## Urinary metabolites in healthy older versus young adults (Homo sapiens)

Urine from healthy volunteers in their late sixties to early eighties was compared with urine from adults aged 25 to 38. Samples were quenched in cold methanol and filtered to remove protein. Polar metabolites were then profiled by hydrophilic-interaction liquid chromatography and high-resolution mass spectrometry in positive and negative ion modes. Urine reflects both what the body produces and how well the kidneys handle it, so age-related differences can come from metabolism or from renal function.

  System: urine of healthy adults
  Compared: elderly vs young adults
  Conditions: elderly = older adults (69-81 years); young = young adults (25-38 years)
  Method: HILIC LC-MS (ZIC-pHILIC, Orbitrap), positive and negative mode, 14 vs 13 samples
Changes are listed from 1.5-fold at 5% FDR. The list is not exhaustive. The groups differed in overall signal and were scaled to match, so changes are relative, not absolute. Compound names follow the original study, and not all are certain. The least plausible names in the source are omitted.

Of 86 compounds compared, 1 was higher and 1 lower in “elderly” than in “young”.

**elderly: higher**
name,fold change,q
Glutathione disulfide,3.7x,0.002

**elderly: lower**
metabolite,fold change,q
Valine,1.8x,0.05

Glutathione disulfide, the oxidized form of the main cellular thiol antioxidant, was higher in the older group. The branched-chain amino acid valine was lower. The oxidized-to-reduced glutathione balance can shift during sample handling.